**Change in plasma oxylipins over 72 hours of CRRT in survivors of sepsis-associated AKI (Homo sapiens)**

Adults with sepsis-associated acute kidney injury who survived intensive care had plasma drawn at the start of continuous veno-venous hemofiltration and again 72 hours later. The two time points are compared. Hemofiltration removes small solutes from blood, and oxylipin levels also reflect how much the cytochrome P450, lipoxygenase and cyclooxygenase pathways are producing.

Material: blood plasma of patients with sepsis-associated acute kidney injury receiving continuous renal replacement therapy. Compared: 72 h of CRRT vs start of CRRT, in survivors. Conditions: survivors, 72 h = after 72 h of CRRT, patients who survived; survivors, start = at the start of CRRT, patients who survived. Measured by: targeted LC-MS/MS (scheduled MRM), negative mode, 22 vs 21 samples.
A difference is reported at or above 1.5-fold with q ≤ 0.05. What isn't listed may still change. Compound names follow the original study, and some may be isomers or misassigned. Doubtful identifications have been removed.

Of 31 compounds tested, 4 were higher and 1 lower in “survivors, 72 h” than in “survivors, start”.

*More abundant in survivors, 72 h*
9,10-EpOME	3.1-fold, 19/22 agree, q=0.03
14,15-EET	2.3-fold, 20/22 agree, q=0.03
12,13-EpOME	2.2-fold, 21/22 agree, q=0.001
12-HEPE	1.9-fold, 17/22 agree, q=0.03

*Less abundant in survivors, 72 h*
6-keto-Prostaglandin F1alpha	3.1-fold, 22/22 agree, q=5e-05

Over the 72 hours, 9,10- and 12,13-EpOME, 14,15-EET and 12-HEPE rose, while 6-keto-PGF1α fell. No patients were left untreated for comparison, so the effect of CRRT cannot be separated from recovery and other care over the same period.